== Chlorella sp. AMC-2 cells at 15 versus 1 ppt salinity with norfloxacin (LC-MS, positive mode) ==

Cells of the halotolerant microalga Chlorella sp. AMC-2 were grown for nine days in synthetic aquaculture wastewater with 100 µg/L of the fluoroquinolone antibiotic norfloxacin, at either 1 ppt or 15 ppt NaCl salinity. Salt stress in algae typically triggers accumulation of compatible solutes such as proline, along with changes in nitrogen metabolism. Metabolites were compared by untargeted reverse-phase LC-MS in positive ion mode.

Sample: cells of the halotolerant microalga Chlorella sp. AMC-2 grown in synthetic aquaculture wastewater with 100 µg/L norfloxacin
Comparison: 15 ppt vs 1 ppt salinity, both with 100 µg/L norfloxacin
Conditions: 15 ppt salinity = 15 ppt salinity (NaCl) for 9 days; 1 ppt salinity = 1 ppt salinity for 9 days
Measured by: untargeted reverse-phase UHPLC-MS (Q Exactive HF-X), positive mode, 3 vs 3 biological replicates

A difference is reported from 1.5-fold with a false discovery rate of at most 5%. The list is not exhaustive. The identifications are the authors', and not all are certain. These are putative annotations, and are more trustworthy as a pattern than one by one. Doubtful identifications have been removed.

Of 62 compounds compared, 9 were higher and 14 lower in “15 ppt salinity” than in “1 ppt salinity”.

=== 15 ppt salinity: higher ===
Cadaverine: 20×; Citrulline: 4.3×; Cytosine: 3.9×; LPC 18:3: 3.8×; LPC 18:2: 3.7×; Proline: 3.3×; Ornithine: 2.6×; Glucose 6-phosphate: 1.9×; Pro-Pro: 1.9×.

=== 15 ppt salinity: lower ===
Glycerophosphocholine: 100×; Gln-Ile: 27×; Pro-Lys: 13×; Asn-Ile: 8.6×; Thiamine: 8×; Ser-Leu: 6.4×; Lysine: 5.7×; Val-Lys: 5.7×; Argininosuccinic acid: 5.6×; Arg-Pro: 4.2×; Leu-Glu: 2.6×; Pro-Asn: 2.5×; Leu-Ile: 2.3×; 5'-Methylthioadenosine: 1.9×.

At 15 ppt, cadaverine rises about 20-fold while its precursor lysine falls about 5.7-fold. Metabolites of the ornithine–arginine pathway shift as well: proline, ornithine and citrulline are higher and argininosuccinic acid is lower. Glycerophosphocholine falls by roughly 100-fold, and several dipeptides and thiamine are also markedly lower.